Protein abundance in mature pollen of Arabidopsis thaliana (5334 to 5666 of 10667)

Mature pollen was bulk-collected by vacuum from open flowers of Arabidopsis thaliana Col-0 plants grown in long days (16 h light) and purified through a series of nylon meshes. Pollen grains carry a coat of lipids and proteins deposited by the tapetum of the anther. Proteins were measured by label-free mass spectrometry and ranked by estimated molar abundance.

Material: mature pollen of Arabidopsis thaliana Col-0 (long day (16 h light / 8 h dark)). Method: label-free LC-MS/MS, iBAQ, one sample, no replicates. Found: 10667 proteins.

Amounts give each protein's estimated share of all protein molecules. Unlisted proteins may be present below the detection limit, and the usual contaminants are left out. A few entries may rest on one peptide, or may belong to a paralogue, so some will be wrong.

rank,gene name,protein id,protein,abundance (ppm)
5334,AT5G04840,AT5G04840,,5.5
5335,BRCC36A,AT1G80210,,5.5
5336,ELP5,F4IQJ2,Elongator complex protein 5,5.5
5337,At3g03305,Q0WVZ1,Putative metallophosphoesterase At3g03305,5.5
5338,At1g73350,AT1G73350,Ankyrin repeat protein,5.5
5339,At4g14368,AT4G14368,Regulator of chromosome condensation (RCC1) family protein,5.5
5340,At4g31170,AT4G31170,non-specific serine/threonine protein kinase,5.5
5341,At3g22530,AT3G22530,SHSP domain-containing protein,5.5
5342,CLT1,Q058P6,"Protein CLT1, chloroplastic",5.5
5343,At5g63440,Q8GWQ6,UPF0235 protein At5g63440,5.5
5344,RDM16,Q9C7E7,Protein RDM16,5.5
5345,At2g22400,AT2G22400,Uncharacterized protein At2g22400,5.5
5346,RS31A,Q9ZPX8,Serine/arginine-rich splicing factor RS31A,5.5
5347,At2g37230,Q9ZUU3,Large ribosomal subunit protein mL102 (rPPR5),5.4
5348,ATG16,Q6NNP0,Autophagy-related protein 16,5.4
5349,TOC159,O81283,"Translocase of chloroplast 159, chloroplastic",5.4
5350,At2g35215,AT2G35215,Plant/protein,5.4
5351,ALIS2,Q67YS6,Putative ALA-interacting subunit 2,5.4
5352,AT4G17010,AT4G17010,,5.4
5353,AT5G08570,AT5G08570,,5.4
5354,TET12,Q9FN51,Tetraspanin-12,5.4
5355,TOL4,Q6NQK0,TOM1-like protein 4,5.4
5356,CCR4-6,Q8VYU4,Carbon catabolite repressor protein 4 homolog 6,5.4
5357,TFIIA-S,Q39236,Transcription initiation factor IIA subunit 2,5.4
5358,SNX2B,B9DFS6,Sorting nexin 2B,5.4
5359,GTL1,Q9C882,Trihelix transcription factor GTL1,5.4
5360,ALB4,Q9FYL3,"ALBINO3-like protein 1, chloroplastic",5.4
5361,At2g32170,AT2G32170,Uncharacterized protein At2g32170,5.4
5362,ICME,Q94AS5,Isoprenylcysteine alpha-carbonyl methylesterase ICME,5.4
5363,SULTR4;1,Q9FY46,"Sulfate transporter 4.1, chloroplastic",5.4
5364,NAD-ME1,Q9SIU0,"NAD-dependent malic enzyme 1, mitochondrial",5.4
5365,At3g12640,AT3G12640,RNA binding (RRM/RBD/RNP motifs) family protein,5.4
5366,PP2A2,Q07098,Serine/threonine-protein phosphatase PP2A-2 catalytic subunit,5.4
5367,BZIP16,Q501B2,bZIP transcription factor 16,5.4
5368,SEH1,Q93VR9,Protein SEH1,5.4
5369,ABCG7,Q9ZU35,ABC transporter G family member 7,5.4
5370,AOX1C,O22048,"Ubiquinol oxidase 1c, mitochondrial",5.4
5371,AAP3,Q39134,Amino acid permease 3,5.4
5372,ALG12,A8MR93,"Dol-P-Man:Man(7)GlcNAc(2)-PP-Dol alpha-1,6-mannosyltransferase",5.4
5373,ATJ72,Q0WTI8,Chaperone protein dnaJ 72,5.4
5374,At1g12850,AT1G12850,At1g12850/F13K23_8,5.4
5375,TRM112A,Q8LFJ5,Multifunctional methyltransferase subunit TRM112 homolog A,5.4
5376,VPS38,Q8S9J3,Vacuolar protein sorting 38,5.3
5377,XI-K,F4K5J1,Myosin-17,5.3
5378,EDA2,Q1PF50,Probable serine protease EDA2,5.3
5379,HEME1,Q93ZB6,"Uroporphyrinogen decarboxylase 1, chloroplastic",5.3
5380,AT4G23820,AT4G23820,,5.3
5381,CSY1,Q9LXS7,"Citrate synthase 1, peroxisomal",5.3
5382,At5g12980,AT5G12980,Uncharacterized protein At5g12980,5.3
5383,DTX16,Q9FHB6,Protein DETOXIFICATION 16,5.3
5384,PHT1-1,Q8VYM2,Inorganic phosphate transporter 1-1,5.3
5385,At4g22080,O65456,Probable pectate lyase 16,5.3
5386,AT1G15240,AT1G15240,,5.3
5387,MTHD,Q9FJI2,"3-hydroxyacyl-[acyl-carrier-protein] dehydratase, mitochondrial",5.3
5388,At5g02740,AT5G02740,Uncharacterized protein At5g02740,5.3
5389,At3g13229,AT3G13229,Kinesin-like protein (DUF868),5.3
5390,ZFWD1,Q9FNZ2,Zinc finger CCCH domain-containing protein 48,5.3
5391,UREG,O64700,Urease accessory protein G,5.3
5392,At5g26110,AT5G26110,non-specific serine/threonine protein kinase,5.3
5393,At4g38260,AT4G38260,(thale cress) hypothetical protein,5.3
5394,At4g31930,AT4G31930,Mitochondrial glycoprotein family protein,5.3
5395,At1g17350,Q9LQI7,Probable complex I intermediate-associated protein 30,5.3
5396,HOS15,Q9FN19,WD40 repeat-containing protein HOS15,5.3
5397,KIN14B,Q9FKP4,Kinesin-like protein KIN-14B,5.3
5398,SAC4,Q7XZU1,Phosphoinositide phosphatase SAC4,5.3
5399,GK3,Q94JM2,"Guanylate kinase 3, chloroplastic",5.3
5400,FAD7,P46310,"sn-2 acyl-lipid omega-3 desaturase (ferredoxin), chloroplastic",5.3
5401,At3g28700,AT3G28700,Protein arginine methyltransferase NDUFAF7,5.3
5402,At4g29530,Q9SU92,Thiamine phosphate phosphatase-like protein,5.3
5403,XBAT35,Q4FE47,Putative E3 ubiquitin-protein ligase XBAT35,5.3
5404,At2g31710,AT2G31710,Vacuolar ATPase assembly integral membrane protein VMA21 homolog,5.3
5405,At4g05400,AT4G05400,At4g05400,5.3
5406,RFC5,Q9CAQ8,Replication factor C subunit 5,5.3
5407,AT5G41020,AT5G41020,,5.3
5408,PER11,Q96519,Peroxidase 11,5.3
5409,RRP6L2,A9LLI7,Protein RRP6-like 2,5.3
5410,At5g55960,AT5G55960,Transmembrane protein 245,5.2
5411,At1g23520,AT1G23520,DUF220 domain-containing protein,5.2
5412,At3g19870,AT3G19870,AP-5 complex subunit beta-like protein,5.2
5413,RGTB1,Q84J75,Geranylgeranyl transferase type-2 subunit beta 1,5.2
5414,ARL2,Q9ZPX1,ADP-ribosylation factor-like protein 2,5.2
5415,ABCC10,Q9LYS2,ABC transporter C family member 10,5.2
5416,At2g35800,AT2G35800,EF-hand domain-containing protein,5.2
5417,SDH7B,Q3E870,"Succinate dehydrogenase subunit 7B, mitochondrial",5.2
5418,NIK3,Q93ZS4,Protein NSP-INTERACTING KINASE 3,5.2
5419,VPS34,P42339,Phosphatidylinositol 3-kinase VPS34,5.2
5420,MES10,Q8S9K8,Methylesterase 10,5.2
5421,At1g12230,AT1G12230,transaldolase,5.2
5422,At1g26520,AT1G26520,CobW C-terminal domain-containing protein,5.2
5423,IAA12,Q38830,Auxin-responsive protein IAA12,5.2
5424,VPS15,Q9M0E5,Serine/threonine-protein kinase VPS15,5.2
5425,At1g10810,Q9C5B9,Probable aldo-keto reductase 1,5.2
5426,At3g15890,Q9LSC2,PTI1-like tyrosine-protein kinase At3g15890,5.2
5427,VPS20.2,Q9FY89,Vacuolar protein sorting-associated protein 20 homolog 2,5.2
5428,ADK,Q9ZUU1,"Adenylate kinase 1, chloroplastic",5.2
5429,UVR8,Q9FN03,Ultraviolet-B receptor UVR8,5.2
5430,At1g27290,AT1G27290,AT1G27290 protein,5.2
5431,At3g04960,AT3G04960,"Trichohyalin, putative (DUF3444)",5.2
5432,ATJ16,Q8VXV4,Chaperone protein dnaJ 16,5.2
5433,PNSL4,Q9SCY3,"Photosynthetic NDH subunit of lumenal location 4, chloroplastic",5.2
5434,CML15,Q9FZ75,Probable calcium-binding protein CML15,5.1
5435,At2g34460,Q8H124,"Uncharacterized protein At2g34460, chloroplastic",5.1
5436,DGK2,Q9FFN7,Diacylglycerol kinase 2,5.1
5437,GIP1L,A4FVR1,GBF-interacting protein 1-like,5.1
5438,WDR5B,Q9SY00,COMPASS-like H3K4 histone methylase component WDR5B,5.1
5439,At3g17460,AT3G17460,Uncharacterized protein,5.1
5440,At3g62370,AT3G62370,AT3G62370 protein,5.1
5441,At1g43560,Q8L7S9,"Thioredoxin Y2, chloroplastic",5.1
5442,At3g56320,AT3G56320,Polymerase nucleotidyl transferase domain-containing protein,5.1
5443,At5g52420,AT5G52420,DUF7733 domain-containing protein,5.1
5444,MED9,Q8RWA2,Mediator of RNA polymerase II transcription subunit 9,5.1
5445,GR1,Q9ZRT1,Protein gamma response 1,5.1
5446,SYP124,O64791,Syntaxin-124,5.1
5447,MKK3,O80396,Mitogen-activated protein kinase kinase 3,5.1
5448,At4g26415,AT4G26415,DUF3741 domain-containing protein,5.1
5449,MBD10,Q9XI36,Methyl-CpG-binding domain-containing protein 10,5.1
5450,PCMP-H59,Q9FI49,Pentatricopeptide repeat-containing protein At5g50990,5.1
5451,ALDH22A1,Q0WSF1,Aldehyde dehydrogenase 22A1,5.1
5452,NFXL1,Q9SY59,NF-X1-type zinc finger protein NFXL1,5.1
5453,IAN9,F4HT21,Immune-associated nucleotide-binding protein 9,5.1
5454,AUG5,Q9FMB4,AUGMIN subunit 5,5.1
5455,RRP44A,Q9SHL7,Exosome complex exonuclease RRP44 homolog A,5.1
5456,At2g22120,AT2G22120,RING-CH-type domain-containing protein,5.1
5457,At1g20880,AT1G20880,RNA-binding (RRM/RBD/RNP motifs) family protein,5.1
5458,At1g21770,AT1G21770,Acyl-CoA N-acyltransferases (NAT) superfamily protein,5.1
5459,EPS1,Q9FH97,Protein ENHANCED PSEUDOMONAS SUSCEPTIBILITY 1,5.1
5460,At2g03200,AT2G03200,Putative chloroplast nucleoid DNA binding protein,5.1
5461,At3g04480,AT3G04480,Diphthine--ammonia ligase,5.1
5462,At4g03115,AT4G03115,Mitochondrial substrate carrier family protein,5.1
5463,At4g01700,AT4G01700,Glycoside hydrolase family 19 catalytic domain-containing protein,5.1
5464,At3g03570,AT3G03570,(thale cress) hypothetical protein,5.1
5465,MSSP1,Q96290,Monosaccharide-sensing protein 1,5.1
5466,NOP2C,Q84MA1,rRNA (cytosine-C(5))-methyltransferase NOP2C,5.1
5467,At1g33810,AT1G33810,Uncharacterized protein,5.1
5468,ASN1,P49078,Asparagine synthetase [glutamine-hydrolyzing] 1,5.1
5469,At5g64160,AT5G64160,(thale cress) hypothetical protein,5
5470,ABCA12,Q9FLT8,ABC transporter A family member 12,5
5471,PAO,Q9FYC2,"Pheophorbide a oxygenase, chloroplastic",5
5472,At5g07910,AT5G07910,Leucine-rich repeat (LRR) family protein,5
5473,RH24,O22907,DEAD-box ATP-dependent RNA helicase 24,5
5474,MAP65-1,Q9FLP0,65-kDa microtubule-associated protein 1,5
5475,AVT6B,F4KBM7,Amino acid transporter AVT6B,5
5476,At3g03010,AT3G03010,peptidyl-tRNA hydrolase,5
5477,At1g06960,Q8H1S6,U2 small nuclear ribonucleoprotein B'' 2,5
5478,DXR,Q9XFS9,"1-deoxy-D-xylulose 5-phosphate reductoisomerase, chloroplastic",5
5479,EBM,Q75W54,Mannosylglycoprotein endo-beta-mannosidase,5
5480,AERO1,Q9C7S7,Endoplasmic reticulum oxidoreductin-1,5
5481,ATG4A,Q8S929,Cysteine protease ATG4a,5
5482,CIPK12,Q9SN43,CBL-interacting serine/threonine-protein kinase 12,5
5483,PI4KG1,O22199,Phosphatidylinositol 4-kinase gamma 1,5
5484,UBC34,Q9SHI7,Ubiquitin-conjugating enzyme E2 34,5
5485,NFD2,Q9FYL8,Protein NUCLEAR FUSION DEFECTIVE 2,5
5486,UGT73D1,Q9SCP6,UDP-glycosyltransferase 73D1,5
5487,MCM2,Q9LPD9,DNA replication licensing factor MCM2,5
5488,KEG,Q9FY48,E3 ubiquitin-protein ligase KEG,5
5489,At5g54240,AT5G54240,Uncharacterized protein At5g54240,5
5490,SEI2,F4I340,Seipin-2,5
5491,CHX8,Q58P71,Cation/H(+) antiporter 8,5
5492,SRPK4,AT3G53030,,5
5493,At5g11760,AT5G11760,(thale cress) hypothetical protein,5
5494,At3g26560,Q38953,Probable pre-mRNA-splicing factor ATP-dependent RNA helicase DEAH5,5
5495,SARD4,Q9FLY0,Protein SAR DEFICIENT 4,5
5496,At5g16590,Q9FMD7,Probable inactive receptor kinase At5g16590,5
5497,At5g39000,Q9FID8,Putative receptor-like protein kinase At5g39000,5
5498,RALF1,Q9SRY3,Protein RALF-like 1,5
5499,DGAT1,Q9SLD2,Diacylglycerol O-acyltransferase 1,5
5500,At1g67850,AT1G67850,Lysine ketoglutarate reductase trans-splicing protein (DUF707),5
5501,At1g17710,Q9FZ62,Inorganic pyrophosphatase 2,5
5502,At3g53540,AT3G53540,TRM19,5
5503,ILL2,P54970,IAA-amino acid hydrolase ILR1-like 2,5
5504,GMT1,Q9LY62,Glycosylinositol phosphorylceramide mannosyl transferase 1,4.9
5505,VPS60-2,Q9FMC5,Vacuolar protein sorting-associated protein 60.2,4.9
5506,CNGC7,Q9S9N5,Putative cyclic nucleotide-gated ion channel 7,4.9
5507,FH5,Q94B77,Formin-like protein 5,4.9
5508,TGD3,Q9AT00,"Protein TRIGALACTOSYLDIACYLGLYCEROL 3, chloroplastic",4.9
5509,AUG2,O48767,AUGMIN subunit 2,4.9
5510,At5g48970,Q9FI73,Mitochondrial thiamine diphosphate carrier 2,4.9
5511,NEDD1,B3H5K9,Protein NEDD1,4.9
5512,At2g34840,O64748,Coatomer subunit epsilon-2,4.9
5513,At3g09850,AT3G09850,G-patch domain-containing protein,4.9
5514,At3g21215,AT3G21215,RRM domain-containing protein,4.9
5515,At5g05710,AT5G05710,PH domain-containing protein,4.9
5516,CLC-F,Q8RXR2,Chloride channel protein CLC-f,4.9
5517,COX15,Q9FKT8,Heme A synthase COX15,4.9
5518,At5g47540,Q9FGK3,Putative MO25-like protein At5g47540,4.9
5519,At5g35110,AT5G35110,Gb|AAD20160.1,4.9
5520,NFS2,Q93WX6,"Cysteine desulfurase 1, chloroplastic",4.9
5521,rpl22,P56795,Large ribosomal subunit protein uL22c,4.9
5522,At4g01960,AT4G01960,(thale cress) hypothetical protein,4.9
5523,At4g38420,AT4G38420,AT4G38420 protein,4.9
5524,SYP112,Q9ZPV9,Syntaxin-112,4.9
5525,At3g56180,Q9LYM3,Protein LURP-one-related 14,4.9
5526,CFM2,Q8L7C2,"CRM-domain containing factor CFM2, chloroplastic",4.9
5527,At3g23325,Q9LW64,Uncharacterized protein At3g23325,4.9
5528,ATXR2,Q5PP37,Histone-lysine N-methyltransferase ATXR2,4.8
5529,APR1,P92979,"5'-adenylylsulfate reductase 1, chloroplastic",4.8
5530,CBSX2,Q9C5D0,"CBS domain-containing protein CBSX2, chloroplastic",4.8
5531,WRKY9,Q9C9F0,Probable WRKY transcription factor 9,4.8
5532,G6PD3,Q8L743,"Glucose-6-phosphate 1-dehydrogenase 3, chloroplastic",4.8
5533,At3g53180,AT3G53180,Nodulin / glutamate-ammonia ligase-like protein,4.8
5534,CNGC18,Q9LEQ3,Cyclic nucleotide-gated ion channel 18,4.8
5535,ORRM2,Q9FIU6,"Organelle RRM domain-containing protein 2, mitochondrial",4.8
5536,IPCS2,Q9SH93,Phosphatidylinositol:ceramide inositolphosphotransferase 2,4.8
5537,EREX,Q9LSB9,PX domain-containing protein EREX,4.8
5538,POLA2,AT1G67630,,4.8
5539,At3g15940,AT3G15940,Glycosyl transferase family 1 domain-containing protein,4.8
5540,At5g58200,AT5G58200,Phosphoesterase,4.8
5541,EMB260,AT1G24340,,4.8
5542,OCT1,F4KDA5,"Mitochondrial intermediate peptidase, mitochondrial",4.8
5543,BAM2,O65258,"Beta-amylase 2, chloroplastic",4.8
5544,At1g67690,F4HTQ1,Probable thimet oligopeptidase,4.8
5545,UBP7,Q84WC6,Ubiquitin carboxyl-terminal hydrolase 7,4.8
5546,MRS2-1,Q9S9N4,Magnesium transporter MRS2-1,4.8
5547,GPAT4,Q9LMM0,Glycerol-3-phosphate 2-O-acyltransferase 4,4.8
5548,PLT1,Q9XIH7,Putative polyol transporter 1,4.8
5549,AT5G47860,AT5G47860,,4.8
5550,At1g18660,AT1G18660,(thale cress) hypothetical protein,4.8
5551,LUL2,Q9LFH6,Probable E3 ubiquitin-protein ligase LUL2,4.8
5552,NDT1,O22261,"Nicotinamide adenine dinucleotide transporter 1, chloroplastic",4.8
5553,At4g15520,AT4G15520,tRNA/rRNA methyltransferase SpoU type domain-containing protein,4.8
5554,PEX1,Q9FNP1,Peroxisomal ATPase PEX1,4.8
5555,CYP89A9,Q9SRQ1,Cytochrome P450 89A9,4.8
5556,CSU1,Q9SY88,E3 ubiquitin-protein ligase CSU1,4.8
5557,BFT,Q9FIT4,Protein BROTHER of FT and TFL 1,4.8
5558,At1g51350,AT1G51350,Uncharacterized protein,4.8
5559,At3g47410,AT3G47410,DUF7610 domain-containing protein,4.8
5560,ATHB-53,Q9LVR0,Homeobox-leucine zipper protein ATHB-53,4.8
5561,TIC214,P56785,Protein TIC 214,4.8
5562,AT3G57970,AT3G57970,,4.7
5563,FSD2,Q9LU64,"Superoxide dismutase [Fe] 2, chloroplastic",4.7
5564,SCPL22,Q1PF08,Serine carboxypeptidase-like 22,4.7
5565,At1g80720,AT1G80720,At1g80720,4.7
5566,GRIK1,Q93V58,Serine/threonine-protein kinase GRIK1,4.7
5567,At4g04980,Q1PEB4,Uncharacterized protein At4g04980,4.7
5568,ACR7,Q8LJW1,ACT domain-containing protein ACR7,4.7
5569,At4g11300,AT4G11300,At4g11300,4.7
5570,PBL23,F4JEQ2,Probable serine/threonine-protein kinase PBL23,4.7
5571,AT5G35690,AT5G35690,,4.7
5572,RP1,O49562,"Pyruvate, phosphate dikinase regulatory protein 1, chloroplastic",4.7
5573,HEMA1,P42804,"Glutamyl-tRNA reductase 1, chloroplastic",4.7
5574,ABCC14,Q9LZJ5,ABC transporter C family member 14,4.7
5575,VPS25,Q8VZC9,Vacuolar protein sorting-associated protein 25,4.7
5576,At4g16710,AT4G16710,(thale cress) hypothetical protein,4.7
5577,At5g27710,AT5G27710,Uncharacterized protein,4.7
5578,CYN,O22683,Cyanate hydratase,4.7
5579,At1g18980,Q9LMC9,Germin-like protein subfamily T member 2,4.7
5580,MINE1,Q9C4Z7,"Cell division topological specificity factor homolog, chloroplastic",4.7
5581,TK1A,Q9S750,Thymidine kinase a,4.7
5582,LIP1,Q9ZWT1,"Lipoyl synthase, mitochondrial",4.7
5583,At5g56100,AT5G56100,Oleosin,4.7
5584,KLCR1,O81629,Protein KINESIN LIGHT CHAIN-RELATED 1,4.6
5585,At5g04910,AT5G04910,DNA repair REX1-B protein,4.6
5586,GCN2,Q9LX30,eIF-2-alpha kinase GCN2,4.6
5587,At1g33780,AT1G33780,"Electron transporter, putative (DUF179)",4.6
5588,OFUT38,F4KF16,O-fucosyltransferase 38,4.6
5589,FKBP42,Q9LDC0,Peptidyl-prolyl cis-trans isomerase FKBP42,4.6
5590,TYW1,Q8RXN5,S-adenosyl-L-methionine-dependent tRNA 4-demethylwyosine synthase,4.6
5591,At4g22270,AT4G22270,Uncharacterized protein AT4g22270,4.6
5592,LBD41,Q9M886,LOB domain-containing protein 41,4.6
5593,GLIP6,Q9C996,GDSL esterase/lipase 6,4.6
5594,TON2,Q9FEE2,Probable serine/threonine-protein phosphatase 2A regulatory subunit B'' subunit TON2,4.6
5595,At5g38760,AT5G38760,Stress-induced protein KIN2-like,4.6
5596,At5g50380,AT5G50380,Exocyst subunit Exo70 family protein,4.6
5597,ADS2,Q9SID2,Delta-9 acyl-lipid desaturase 2,4.6
5598,IPT8,Q9LJL4,"Adenylate isopentenyltransferase 8, chloroplastic",4.6
5599,NUP1,Q9CAF4,Nuclear pore complex protein NUP1,4.6
5600,HISN5A,P34047,"Imidazoleglycerol-phosphate dehydratase 1, chloroplastic",4.6
5601,SMC2-1,Q9C5Y4,Structural maintenance of chromosomes protein 2-1,4.6
5602,SDR1,Q9M2E2,(+)-neomenthol dehydrogenase,4.6
5603,SKIP23,Q3EBZ2,F-box protein SKIP23,4.6
5604,At3g18230,AT3G18230,Uncharacterized protein At3g18230,4.6
5605,At1g21670,AT1G21670,(thale cress) hypothetical protein,4.6
5606,AHB2,O24521,Anaerobic nitrite reductase AHB2,4.6
5607,VP22-1,Q5M759,Vacuolar protein sorting-associated protein 22 homolog 1,4.5
5608,At1g56145,AT1G56145,non-specific serine/threonine protein kinase,4.5
5609,RFC1,Q9C587,Replication factor C subunit 1,4.5
5610,At4g19950,AT4G19950,Uncharacterized protein AT4g19950,4.5
5611,MEE29,F4IJV4,Probable pre-mRNA-splicing factor ATP-dependent RNA helicase DEAH6,4.5
5612,At4g33110,AT4G33110,S-adenosyl-L-methionine-dependent methyltransferases superfamily protein,4.5
5613,P23-2,Q6ID70,Co-chaperone protein p23-2,4.5
5614,BAGP1,Q8W4D4,BAG-associated GRAM protein 1,4.5
5615,AP1M1,Q9SAC9,AP-1 complex subunit mu-1,4.5
5616,CBL2,Q8LAS7,Calcineurin B-like protein 2,4.5
5617,ECA2,O23087,"Calcium-transporting ATPase 2, endoplasmic reticulum-type",4.5
5618,4CL2,Q9S725,4-coumarate--CoA ligase 2,4.5
5619,RAP74,Q9SU25,Transcription initiation factor IIF subunit alpha,4.5
5620,CLPT2,Q8GW78,"ATP-dependent Clp protease ATP-binding subunit CLPT2, chloroplastic",4.5
5621,TRAF1A,Q8RY18,TNF receptor-associated factor homolog 1a,4.5
5622,ULP1C,Q8RWN0,Ubiquitin-like-specific protease 1C,4.5
5623,FLOT3,Q9LV90,Flotillin-like protein 3,4.5
5624,At1g58430,Q9C648,GDSL esterase/lipase At1g58430,4.5
5625,CLPR2,Q9XJ36,"ATP-dependent Clp protease proteolytic subunit-related protein 2, chloroplastic",4.5
5626,At1g80160,AT1G80160,GLYI7,4.5
5627,At1g01310,AT1G01310,At1g01310,4.5
5628,At5g24840,Q8GXB7,tRNA (guanine-N(7)-)-methyltransferase,4.4
5629,At3g23540,AT3G23540,Serine aminopeptidase S33 domain-containing protein,4.4
5630,NANMT1,Q9SCP7,Nicotinate N-methyltransferase 1,4.4
5631,SCPL13,Q8H780,Serine carboxypeptidase-like 13,4.4
5632,EXPA16,Q9M2S9,Expansin-A16,4.4
5633,AT3G52660,AT3G52660,,4.4
5634,SKI2,F4JAA5,DExH-box ATP-dependent RNA helicase DExH11,4.4
5635,At2g17170,AT2G17170,Serine/threonine-protein kinase BSK,4.4
5636,PDS5C,Q8GUP3,Sister chromatid cohesion protein PDS5 homolog C,4.4
5637,MAPR4,Q2HIW2,Membrane-associated progesterone-binding protein 4,4.4
5638,At4g38890,Q9T0J6,tRNA-dihydrouridine(47) synthase [NAD(P)(+)]-like,4.4
5639,AT3G44850,AT3G44850,,4.4
5640,At5g41330,Q9FN67,BTB/POZ domain-containing protein At5g41330,4.4
5641,FPP2,Q9SFF4,Filament-like plant protein 2,4.4
5642,NUP85,Q8RXH2,Nuclear pore complex protein NUP85,4.4
5643,DEGP2,O82261,"Protease Do-like 2, chloroplastic",4.4
5644,BTAF1,B5BT18,TATA-binding protein-associated factor BTAF1,4.4
5645,At4g29550,Q8LFV1,UPF0725 protein At4g29550,4.4
5646,TSC10A,Q0WRJ2,3-dehydrosphinganine reductase TSC10A,4.4
5647,CKL3,Q93Z18,Casein kinase 1-like protein 3,4.4
5648,PFK2,Q9FIK0,ATP-dependent 6-phosphofructokinase 2,4.4
5649,At5g48840,Q9FKB3,Pantoate--beta-alanine ligase,4.4
5650,At5g06770,Q9FG30,Zinc finger CCCH domain-containing protein 52,4.4
5651,PEP,Q9SZH4,RNA-binding KH domain-containing protein PEPPER,4.4
5652,At5g02230,AT5G02230,Haloacid dehalogenase-like hydrolase (HAD) superfamily protein,4.4
5653,PGPS2,Q9M2W3,CDP-diacylglycerol--glycerol-3-phosphate 3-phosphatidyltransferase 2,4.4
5654,AAK6,Q9FJI1,Adenylate kinase isoenzyme 6 homolog,4.4
5655,At4g22900,AT4G22900,"Transmembrane protein, (DUF1191)",4.4
5656,At3g11420,AT3G11420,Uncharacterized protein,4.4
5657,NUP96,Q8LLD0,Nuclear pore complex protein NUP96,4.4
5658,CHX6b,P0CG16,Cation/H(+) antiporter 6B,4.4
5659,At5g06220,AT5G06220,Uncharacterized protein At5g06220,4.4
5660,COB,Q94KT8,Protein COBRA,4.4
5661,SOT1,Q9FG94,Cytosolic sulfotransferase 1,4.4
5662,ADT6,Q9SGD6,"Arogenate dehydratase/prephenate dehydratase 6, chloroplastic",4.4
5663,emb1974,AT3G07060,,4.4
5664,HAB1,Q9CAJ0,Protein phosphatase 2C 16,4.4
5665,SBT6.1,Q0WUG6,Subtilisin-like protease SBT6.1,4.4
5666,RPS15AC,O80646,Small ribosomal subunit protein uS8y,4.4